## Summer heat stress and rumen fluid metabolites in Holstein heifers

Rumen fluid from Holstein heifers about 16.5 months old was compared between August, when the temperature–humidity index averaged about 81 and the animals were heat stressed, and April, when it averaged about 51. Diet and housing were the same in both periods. Fluid was collected by oral stomach tube and profiled by untargeted reverse-phase LC-MS in negative ion mode. Heat stress lowers feed intake and can alter rumen fermentation and the microbial community.

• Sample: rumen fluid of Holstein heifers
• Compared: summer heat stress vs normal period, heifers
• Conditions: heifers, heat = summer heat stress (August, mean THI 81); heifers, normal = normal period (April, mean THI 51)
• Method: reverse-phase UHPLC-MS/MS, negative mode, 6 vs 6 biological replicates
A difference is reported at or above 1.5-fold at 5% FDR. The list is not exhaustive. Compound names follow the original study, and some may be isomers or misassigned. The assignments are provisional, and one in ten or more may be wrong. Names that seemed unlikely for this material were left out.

Of 72 compounds tested, 10 were higher and 7 lower in “heifers, heat” than in “heifers, normal”.

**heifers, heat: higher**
• AMP: 5.8x, q=0.01
• Guanosine: 2.7x, q=0.03
• Glutaric acid: 2.5x, q=0.01
• Caprylic acid: 2.1x, q=0.005
• Capric acid: 1.9x, q=0.01
• FA 13:0: 1.9x, q=0.01
• Thymidine: 1.8x, q=0.04
• LPA 18:0: 1.7x, q=0.04
• Arachidic acid: 1.7x, q=0.04
• Xanthine: 1.6x, q=0.04

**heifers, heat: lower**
• Gluconic acid: 4.8x, q=0.0007
• 2-Hydroxyglutaric acid: 3.4x, q=0.01
• 3-Aminoisobutyric acid: 2.7x, q=0.005
• 4-Hydroxyphenyllactic acid: 2.5x, q=0.03
• Phenyllactic acid: 2.2x, q=0.01
• Chenodeoxycholic acid: 1.9x, q=0.03
• 3-Hydroxybutyric acid: 1.9x, q=0.005

Several nucleotides, nucleosides and purines rise in summer, notably AMP, guanosine, thymidine and xanthine. Gluconic acid, 2-hydroxyglutaric acid and the aromatic lactic acids phenyllactic and 4-hydroxyphenyllactic acid fall. Because the two periods were sampled months apart, other seasonal differences besides heat load may contribute.